# Positive-mode metabolites of mouse forebrain on a control liquid diet

Adult male C57BL/6J mice served as pair-fed controls in a chronic alcohol study and received an ethanol-free Lieber-DeCarli liquid diet for eight weeks. Their brains, without the cerebellum and brainstem, were extracted with methanol–water and analysed by reverse-phase LC-MS in positive ion mode.

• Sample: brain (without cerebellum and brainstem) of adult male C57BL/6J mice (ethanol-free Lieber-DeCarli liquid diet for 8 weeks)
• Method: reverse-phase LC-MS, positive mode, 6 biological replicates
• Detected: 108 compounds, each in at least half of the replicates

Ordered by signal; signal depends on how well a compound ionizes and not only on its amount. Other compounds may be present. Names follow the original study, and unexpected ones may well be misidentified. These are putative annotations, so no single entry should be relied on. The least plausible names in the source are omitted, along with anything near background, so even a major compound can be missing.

Rank,Molecule
1,Creatine
2,Adenosine
3,Glutathione
4,Choline
5,GABA
6,N-Acetylaspartic acid
7,Glutamic acid
8,LPC 16:0
9,Carnitine
10,Phenylalanine
11,Creatinine
12,CAR 2:0
13,Alanine
14,Pantothenic acid
15,Inosine
16,N-Acetylaspartylglutamic acid
17,Proline
18,Phosphocholine
19,Uracil
20,LPC 18:1
21,Xanthine
22,CAR 16:0
23,Tyrosine
24,Tryptophan
25,CAR 18:1
26,5-Aminovaleric acid betaine
27,Ascorbic acid
28,Methionine
29,PC 16:0_18:2
30,LPC 20:4
31,Valine
32,MG 16:0
33,Guanosine
34,CAR 20:4
35,gamma-Glu-Glu
36,Spermidine
37,Arginine
38,Cholesterol
39,LPE 20:4
40,CAR 16:1
41,Glycerophosphocholine
42,CAR 18:0
43,LPE 16:0
44,Guanine
45,Desmosterol
46,LPC 22:6
47,CAR 4:0
48,ADP
49,Histidine
50,Oleoyl ethanolamide
51,GMP
52,Uridine
53,LPE 18:0
54,Carnosine
55,Threonine
56,Lysine
57,5'-Methylthioadenosine
58,CAR 18:2
59,Palmitoylethanolamide
60,3-Hydroxyisovalerylcarnitine
61,CAR 12:0
62,Serine
63,PC 18:0_18:2
64,"N6,N6,N6-Trimethyllysine"
65,N-Acetylglutamic acid
66,ADP-ribose
67,Dopamine
68,CAR 14:1
69,LPC 18:2
70,LPE 18:1
71,Phosphate
72,MG 18:1
73,PC 16:0_18:1
74,PC 18:0_20:4
75,Sphingosine
76,5-Hydroxyindoleacetic acid
77,Corticosterone
78,Spermine
79,gamma-Glu-Cys
80,Stearoyl ethanolamide
81,CAR 3:0
82,Glutathione disulfide
83,LPC 16:1
84,4-Guanidinobutanoic acid
85,LPC 14:0
86,LPC 20:3
87,Lactic acid
88,SM 18:0;O2/18:1
89,SM 18:1;O2/18:1
90,Coenzyme A
91,Asp-Ile
92,Riboflavin
93,PC 14:0_16:0
94,PE 18:1_18:1
95,LPC 22:4
96,Ala-Leu
97,FAD
98,LPI 16:0
99,NAD+
100,FMN
101,1-Methyladenosine
102,NADH
103,LPE 18:2
104,"Fructose 1,6-bisphosphate"
105,LPC 22:5
106,DG 16:0_18:1
107,PE 18:1_20:4
108,PE 16:0_18:2

Creatine leads the list, and choline, GABA, glutamate, N-acetylaspartate and N-acetylaspartylglutamate rank close behind, all typical of nervous tissue. Acylcarnitines and lysophosphatidylcholines are also prominent.